**Small molecules in freshly isolated, unstimulated human B cells**

Human B cells were purified from donors and snap-frozen straight away, without stimulation, so they show the resting state before any activation. These cells serve as the baseline for studying how Epstein-Barr virus (EBV), a herpesvirus that can transform B cells into proliferating lymphoblasts, reprograms host metabolism. Metabolites were profiled by untargeted liquid chromatography with tandem mass spectrometry.

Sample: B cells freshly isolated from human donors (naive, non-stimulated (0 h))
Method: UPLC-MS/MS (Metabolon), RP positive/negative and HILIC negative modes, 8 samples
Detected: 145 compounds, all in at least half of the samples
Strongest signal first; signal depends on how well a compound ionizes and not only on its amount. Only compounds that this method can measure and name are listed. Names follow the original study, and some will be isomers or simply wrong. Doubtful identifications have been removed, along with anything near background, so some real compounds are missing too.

| Rank | Molecule | Seen in |
| --- | --- | --- |
| 1 | Phosphate | 8/8 |
| 2 | Glutamic acid | 8/8 |
| 3 | Phosphocholine | 8/8 |
| 4 | Choline | 8/8 |
| 5 | Aspartic acid | 8/8 |
| 6 | Creatine | 8/8 |
| 7 | Taurine | 8/8 |
| 8 | Proline | 8/8 |
| 9 | Arginine | 8/8 |
| 10 | Carnitine | 8/8 |
| 11 | Glutamine | 8/8 |
| 12 | Glycerophosphocholine | 8/8 |
| 13 | Isoleucine | 8/8 |
| 14 | AMP | 8/8 |
| 15 | PC 16:0_16:0 | 8/8 |
| 16 | PC 16:0_18:1 | 8/8 |
| 17 | Asparagine | 8/8 |
| 18 | Phosphoethanolamine | 8/8 |
| 19 | Sulfate (tentative) | 8/8 |
| 20 | trans-4-Hydroxyproline | 8/8 |
| 21 | PE 18:0_20:4 | 8/8 |
| 22 | Methionine | 8/8 |
| 23 | Leucine | 8/8 |
| 24 | PC 18:0_20:4 | 8/8 |
| 25 | Glucose | 8/8 |
| 26 | CAR 2:0 | 8/8 |
| 27 | Inosine | 8/8 |
| 28 | PC 16:0_20:4 | 8/8 |
| 29 | Betaine | 8/8 |
| 30 | Arachidic acid | 8/8 |
| 31 | Serine | 8/8 |
| 32 | SM 34:1;O2 | 8/8 |
| 33 | Valine | 6/8 |
| 34 | PC 18:0_18:2 (tentative) | 8/8 |
| 35 | Phenylalanine | 8/8 |
| 36 | Guanine | 8/8 |
| 37 | Glutathione | 8/8 |
| 38 | myo-Inositol | 8/8 |
| 39 | Adenosine | 8/8 |
| 40 | PE P-16:0/20:4 (tentative) | 8/8 |
| 41 | PC 18:0_18:1 | 8/8 |
| 42 | Glycerophosphoethanolamine | 8/8 |
| 43 | Ascorbic acid | 8/8 |
| 44 | Hypotaurine | 8/8 |
| 45 | Lysine | 8/8 |
| 46 | Succinic acid | 8/8 |
| 47 | Citric acid | 8/8 |
| 48 | Creatinine | 8/8 |
| 49 | Glycine | 8/8 |
| 50 | Threonine | 8/8 |
| 51 | Hypoxanthine | 8/8 |
| 52 | Pyroglutamic acid | 8/8 |
| 53 | N-Acetylaspartic acid | 8/8 |
| 54 | PC 18:1_18:1 | 8/8 |
| 55 | PE 18:1_20:4 (tentative) | 8/8 |
| 56 | PC 16:0_20:3 (tentative) | 7/8 |
| 57 | PC 18:1_18:2 (tentative) | 8/8 |
| 58 | PE 16:0_20:4 (tentative) | 8/8 |
| 59 | Dihydroxyacetone phosphate | 8/8 |
| 60 | PE 18:0_18:2 (tentative) | 8/8 |
| 61 | Threonic acid | 8/8 |
| 62 | Citrulline | 8/8 |
| 63 | Glutathione disulfide | 8/8 |
| 64 | PS 18:0_18:1 | 8/8 |
| 65 | Deoxycarnitine | 8/8 |
| 66 | SM 18:1;O2/24:1 or SM 18:2;O2/24:0 (tentative) | 7/8 |
| 67 | CAR 3:0 | 8/8 |
| 68 | PE P-18:0/20:4 (tentative) | 8/8 |
| 69 | PI 18:0_20:4 | 8/8 |
| 70 | PC 16:0_18:0 | 8/8 |
| 71 | beta-Citrylglutamic acid | 8/8 |
| 72 | Erythronic acid (tentative) | 8/8 |
| 73 | Ornithine | 8/8 |
| 74 | Pyroglutamine (tentative) | 8/8 |
| 75 | Guanidoacetic acid | 8/8 |
| 76 | Tyrosine | 8/8 |
| 77 | Tryptophan | 8/8 |
| 78 | 3-Phosphoglyceric acid | 8/8 |
| 79 | beta-Alanine | 8/8 |
| 80 | GMP | 8/8 |
| 81 | Fructose | 8/8 |
| 82 | N-Acetylneuraminic acid | 8/8 |
| 83 | SM 18:1;O2/18:0 | 8/8 |
| 84 | Mannitol or Sorbitol | 8/8 |
| 85 | N-Acetylserine | 8/8 |
| 86 | alpha-Tocopherol | 7/8 |
| 87 | Arachidonic acid | 7/8 |
| 88 | IMP | 7/8 |
| 89 | 5-Aminovaleric acid betaine | 8/8 |
| 90 | Cholesterol | 6/8 |
| 91 | Histidine | 8/8 |
| 92 | CMP | 8/8 |
| 93 | Benzoic acid | 7/8 |
| 94 | Thioproline | 8/8 |
| 95 | Xanthine | 8/8 |
| 96 | Hexose diphosphate | 8/8 |
| 97 | Cer 18:1;O2/16:0 | 6/8 |
| 98 | Fumaric acid | 8/8 |
| 99 | PC P-16:0/16:0 (tentative) | 6/8 |
| 100 | PS 18:0_20:4 | 8/8 |
| 101 | 6-Phosphogluconic acid | 8/8 |
| 102 | SM 38:1;O2 (tentative) | 6/8 |
| 103 | SM 42:3;O2 (tentative) | 6/8 |
| 104 | UMP | 8/8 |
| 105 | Orotidine | 8/8 |
| 106 | Glyceric acid | 8/8 |
| 107 | PE 18:1_18:2 (tentative) | 6/8 |
| 108 | PC P-16:0/20:4 (tentative) | 6/8 |
| 109 | HexCer 18:1;O2/16:0 | 6/8 |
| 110 | Carnosine | 8/8 |
| 111 | 3-Hydroxy-3-methylglutaric acid | 7/8 |
| 112 | 2-Oxoglutaric acid | 7/8 |
| 113 | FA 20:1 | 6/8 |
| 114 | Glycerophosphoglycerol | 8/8 |
| 115 | PG 16:0_18:1 | 5/8 |
| 116 | PC 18:2_18:2 | 6/8 |
| 117 | PC 16:0_22:6 | 6/8 |
| 118 | SM 18:1;O2/14:0 or SM 16:1;O2/16:0 (tentative) | 6/8 |
| 119 | GDP | 7/8 |
| 120 | UDP | 8/8 |
| 121 | Aconitic acid | 8/8 |
| 122 | SM 33:1;O2 (tentative) | 6/8 |
| 123 | SM 18:1;O2/22:1 or SM 18:2;O2/22:0 or SM 16:1;O2/24:1 (tentative) | 4/8 |
| 124 | PC 18:0_22:6 | 6/8 |
| 125 | Phosphoenolpyruvic acid | 8/8 |
| 126 | N-Acetylglutamic acid | 7/8 |
| 127 | 3-Hydroxybutyrylcarnitine | 6/8 |
| 128 | SM 18:2;O2/16:0 or SM 18:1;O2/16:1 (tentative) | 6/8 |
| 129 | Cysteine | 8/8 |
| 130 | 5'-Methylthioadenosine | 7/8 |
| 131 | Glycerol 3-phosphate | 6/8 |
| 132 | 4-Hydroxynonenal glutathione | 8/8 |
| 133 | LPC 18:0 | 6/8 |
| 134 | Sedoheptulose 7-phosphate | 7/8 |
| 135 | Putrescine | 6/8 |
| 136 | Uric acid | 6/8 |
| 137 | N-Acetylaspartylglutamic acid | 6/8 |
| 138 | Phenylacetylglycine | 7/8 |
| 139 | Methionine sulfoxide | 6/8 |
| 140 | N-Acetylthreonine | 7/8 |
| 141 | PI 16:0_20:4 (tentative) | 4/8 |
| 142 | CDP-choline | 4/8 |
| 143 | Spermidine | 4/8 |
| 144 | 2-Methylcitric acid or Homocitric acid | 6/8 |
| 145 | N-Acetylglucosaminylasparagine | 4/8 |

Inorganic phosphate, glutamate, phosphocholine and choline lead the list. Common membrane phosphatidylcholines such as PC 16:0_16:0 and PC 16:0_18:1 appear further down, along with amino acids, taurine and creatine.